**Metabolites in liver of human organ donors by GC-MS**

Liver tissue from deceased multi-organ donors with normal glucose tolerance, pre-diabetes or type 2 diabetes was extracted with methanol and water and analysed by gas chromatography-time-of-flight mass spectrometry after chemical derivatization. The liver stores and releases glucose, synthesizes cholesterol and handles much of the body's amino acid and lipid metabolism. Donors had received intensive care before death, which can alter tissue metabolism.

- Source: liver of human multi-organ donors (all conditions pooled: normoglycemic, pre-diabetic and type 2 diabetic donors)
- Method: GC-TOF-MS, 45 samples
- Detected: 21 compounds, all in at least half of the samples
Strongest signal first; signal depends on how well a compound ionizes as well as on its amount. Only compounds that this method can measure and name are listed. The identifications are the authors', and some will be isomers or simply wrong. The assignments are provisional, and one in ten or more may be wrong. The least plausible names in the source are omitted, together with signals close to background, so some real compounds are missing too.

| Metabolite | Seen in |
| --- | --- |
| Cholesterol | 45/45 |
| Glucose | 45/45 |
| Proline | 45/45 |
| Glycerol | 45/45 |
| Glycerol 2-phosphate | 45/45 |
| Glycerol 3-phosphate | 45/45 |
| Asparagine | 45/45 |
| Serine | 45/45 |
| Nicotinamide | 45/45 |
| Fructose | 45/45 |
| Adenosine | 45/45 |
| AMP | 45/45 |
| beta-Alanine | 44/45 |
| Fumaric acid | 45/45 |
| Uridine | 45/45 |
| Phosphoethanolamine | 45/45 |
| N-Acetylmannosamine | 45/45 |
| Uracil | 45/45 |
| Malic acid | 45/45 |
| Aspartic acid | 45/45 |
| GABA | 43/45 |

Cholesterol and glucose lead the list, consistent with the liver's roles in sterol synthesis and glucose storage and output. Glycerol and both glycerol 2- and 3-phosphate are prominent, linking to glycerolipid turnover and gluconeogenesis from glycerol. The 45 samples come from 43 donors, so a few donors contribute more than one sample.